**Cer 32:1**

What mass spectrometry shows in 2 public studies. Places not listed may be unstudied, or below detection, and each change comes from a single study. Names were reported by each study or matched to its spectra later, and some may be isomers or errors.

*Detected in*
• neuroblastoma PDX-derived organoid cells (Homo sapiens)	1 study
• ovary (Mytilus edulis)	1 study
• testis (Mytilus edulis)	1 study

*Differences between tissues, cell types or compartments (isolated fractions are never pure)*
• ovary vs testis — Mytilus edulis — 16x higher (n=43)